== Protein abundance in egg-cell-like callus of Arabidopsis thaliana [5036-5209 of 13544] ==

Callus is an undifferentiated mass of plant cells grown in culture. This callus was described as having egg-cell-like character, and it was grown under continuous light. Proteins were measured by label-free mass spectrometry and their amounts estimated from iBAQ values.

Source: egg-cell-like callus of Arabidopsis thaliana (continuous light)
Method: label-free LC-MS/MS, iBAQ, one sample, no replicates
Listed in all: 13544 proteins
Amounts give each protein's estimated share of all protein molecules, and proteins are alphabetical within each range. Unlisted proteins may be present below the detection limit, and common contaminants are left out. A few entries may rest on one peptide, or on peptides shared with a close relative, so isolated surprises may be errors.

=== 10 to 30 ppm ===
gene	protein_name
ACA13	Putative calcium-transporting ATPase 13, plasma membrane-type
AHL29	AT-hook motif nuclear-localized protein 29
AK2	Aspartokinase 2, chloroplastic
AP3M	AP-3 complex subunit mu
ARI8	Probable E3 ubiquitin-protein ligase ARI8
ARID5	AT-rich interactive domain-containing protein 5
ASK1	Shaggy-related protein kinase alpha
At1g03900	Uncharacterized protein At1g03900
At1g04990	Zinc finger CCCH domain-containing protein 3
At1g05720	Selenoprotein F
At1g06440	(thale cress) hypothetical protein
At1g12930	Exportin-1/Importin-beta-like domain-containing protein
At1g13930	Nodulin-related protein 2
At1g17130	Splicing factor YJU2
At1g24610	(thale cress) hypothetical protein
At1g30130	At1g30130
AT1G31870	
At1g48970	Translation initiation factor eIF2B subunit delta
At1g50575	(thale cress) hypothetical protein
At1g61960	Mitochondrial transcription termination factor family protein
At1g66520	Methionyl-tRNA formyltransferase, mitochondrial
AT1G67580	
At1g71350	At1g71350
At1g71780	WD repeat protein
At1g72960	Protein ROOT HAIR DEFECTIVE 3 homolog 1
At1g73940	(thale cress) hypothetical protein
At2g20710	Pentatricopeptide repeat-containing protein At2g20710, mitochondrial
At2g28480	(thale cress) hypothetical protein
At2g29210	Putative proline-rich protein
At2g32580	Transmembrane protein, putative (DUF1068)
At2g33630	3-beta hydroxysteroid dehydrogenase/isomerase domain-containing protein
At2g36930	Expressed protein
At2g40020	Nucleolar histone methyltransferase-related protein
At2g40780	Nucleic acid-binding, OB-fold-like protein
At2g41945	(thale cress) hypothetical protein
At2g47060	Probable receptor-like protein kinase At2g47060
At2g48090	Uncharacterized protein
At3g04050	Pyruvate kinase
At3g04490	Exportin-4
At3g05100	Methyltransferase type 12 domain-containing protein
At3g13800	At3g13800
At3g17300	(thale cress) hypothetical protein
At3g18410	NADH dehydrogenase [ubiquinone] 1 beta subcomplex subunit 10-B
At3g21100	RNA-binding (RRM/RBD/RNP motifs) family protein
At3g45630	Uncharacterized protein
At3g51950	Zinc finger CCCH domain-containing protein 46
AT3G56750	
At3g58210	MATH domain and coiled-coil domain-containing protein At3g58210
At4g02370	AT4g02370 protein
At4g04614	At4g04614
At4g08940	At4g08940
At4g09040	Uncharacterized protein AT4g09040
AT4G16330	
At4g17540	Uncharacterized protein
At4g25680	PPPDE domain-containing protein
At4g28830	Methyltransferase-like protein 5
At4g29780	Nuclease
At4g31540	Exocyst subunit Exo70 family protein
At4g32680	Transmembrane protein
At4g36210	Transmembrane/coiled-coil protein (DUF726)
AT5G04750	
AT5G04840	
At5g05200	Uncharacterized aarF domain-containing protein kinase At5g05200, chloroplastic
At5g10290	Probable LRR receptor-like serine/threonine-protein kinase At5g10290
AT5G11850	
At5g12980	Uncharacterized protein At5g12980
At5g14790	TOG domain-containing protein
At5g19110	Eukaryotic aspartyl protease family protein
At5g20130	(thale cress) hypothetical protein
At5g26110	non-specific serine/threonine protein kinase
At5g27990	Pre-rRNA-processing protein TSR2
At5g39590	(thale cress) hypothetical protein
At5g43910	PfkB-like carbohydrate kinase family protein
At5g48680	At5g48680
At5g49400	(thale cress) hypothetical protein
At5g50840	Alpha-taxilin-like protein
At5g58190	YTH domain-containing family protein
At5g64830	Programmed cell death protein 2 C-terminal domain-containing protein
At5g65170	VQ domain-containing protein
At5g65180	AT5G65180 protein
ATTI3	Defensin-like protein 194
B''DELTA	Probable serine/threonine protein phosphatase 2A regulatory subunit B''delta
B3GALT12	Probable beta-1,3-galactosyltransferase 12
BGAL4	Beta-galactosidase 4
C/VIF1	Cell wall / vacuolar inhibitor of fructosidase 1
CAD4	Cinnamyl alcohol dehydrogenase 4
CALS12	Callose synthase 12
CBSDUFCH2	DUF21 domain-containing protein At1g55930, chloroplastic
CHR24	Protein CHROMATIN REMODELING 24
CIPK23	CBL-interacting serine/threonine-protein kinase 23
CPSF30	30-kDa cleavage and polyadenylation specificity factor 30
CRK4	CDPK-related kinase 4
CXE1	Probable carboxylesterase 1
DRP1B	Phragmoplastin DRP1B
EEN	Protein EIN6 ENHANCER
EXO84C	Exocyst complex component EXO84C
FAS2	Chromatin assembly factor 1 subunit FAS2
FH	Frataxin, mitochondrial
FTRA1	Ferredoxin-thioredoxin reductase subunit A1, chloroplastic
GATA28	GATA transcription factor 28
GAUT7	Probable galacturonosyltransferase 7
GAUT8	Galacturonosyltransferase 8
GNL1	ARF guanine-nucleotide exchange factor GNL1
GOS11	Golgi SNAP receptor complex member 1-1
GTL1	Trihelix transcription factor GTL1
HDG11	Homeobox-leucine zipper protein HDG11
HPCA1	Leucine-rich repeat receptor protein kinase HPCA1
HSD5	11-beta-hydroxysteroid dehydrogenase-like 5
HSFA1B	Heat stress transcription factor A-1b
HUA1	Zinc finger CCCH domain-containing protein 37
IPS1	Inositol-3-phosphate synthase isozyme 1
IREH1	Probable serine/threonine protein kinase IREH1
JMJ22	Arginine-specific demethylase JMJ22
KAS	3-oxoacyl-[acyl-carrier-protein] synthase, mitochondrial
LSM1B	Sm-like protein LSM1B
MAD2	Mitotic spindle checkpoint protein MAD2
MAP1D	Methionine aminopeptidase 1D, chloroplastic/mitochondrial
MCTP6	Multiple C2 domain and transmembrane region protein 6
MEBL	Membrane protein of ER body-like protein
MED25	Mediator of RNA polymerase II transcription subunit 25
MINE1	Cell division topological specificity factor homolog, chloroplastic
MIP2	MAG2-interacting protein 2
MLO1	MLO-like protein 1
MOB1A	MOB kinase activator-like 1A
MPK16	Mitogen-activated protein kinase 16
MVD2	Diphosphomevalonate decarboxylase MVD2, peroxisomal
NIC2	Nicotinamidase 2
NRPB6A	DNA-directed RNA polymerases II, IV and V subunit 6A
NRPD2	DNA-directed RNA polymerases IV and V subunit 2
OCT1	Mitochondrial intermediate peptidase, mitochondrial
OEP61	Outer envelope protein 61
OTU4	OVARIAN TUMOR DOMAIN-containing deubiquitinating enzyme 4
OVA7	Serine--tRNA ligase, chloroplastic/mitochondrial
PAP26	Bifunctional purple acid phosphatase 26
PDL2	Pterin-4-alpha-carbinolamine dehydratase 2, mitochondrial
POT7	Potassium transporter 7
PPD5	PsbP domain-containing protein 5, chloroplastic
PRFB2	Peptide chain release factor PrfB2, chloroplastic
PUB14	U-box domain-containing protein 14
PUB42	Putative U-box domain-containing protein 42
PUX11	Plant UBX domain-containing protein 11
PYRR	Riboflavin biosynthesis protein PYRR, chloroplastic
QQT1	GPN-loop GTPase QQT1
RABA1G	Ras-related protein RABA1g
RABE1E	Ras-related protein RABE1e
RAD50	DNA repair protein RAD50
RHON1	Rho-N domain-containing protein 1, chloroplastic
RPL10	Large ribosomal subunit protein uL10c
RPL11	Large ribosomal subunit protein uL11c
RPL5	Large ribosomal subunit protein uL5c
RPS26A	Small ribosomal subunit protein eS26y
RS40	Serine/arginine-rich splicing factor RS40
SAMC1	S-adenosylmethionine carrier 1, chloroplastic/mitochondrial
SARD4	Protein SAR DEFICIENT 4
SDE3	Probable RNA helicase SDE3
SEC23A	Protein transport protein SEC23 A
SERK1	Somatic embryogenesis receptor kinase 1
SGS3	Protein SUPPRESSOR OF GENE SILENCING 3
sks4	
SWI3B	SWI/SNF complex subunit SWI3B
TBL40	Protein trichome birefringence-like 40
TFCA	Tubulin-folding cofactor A
TFCD	Tubulin-folding cofactor D
TMN2	Transmembrane 9 superfamily member 2
TON1A	Protein TONNEAU 1a
TOR1	Microtubule-associated protein TORTIFOLIA1
UGT80B1	Sterol 3-beta-glucosyltransferase UGT80B1
URE	Urease
VAMP726	Putative vesicle-associated membrane protein 726
VHA-d1	V-type proton ATPase subunit d1
VIR	Protein virilizer homolog
XXT5	Probable xyloglucan 6-xylosyltransferase 5
YLMG1-1	YlmG homolog protein 1-1, chloroplastic
YY1	Zinc finger transcription factor YY1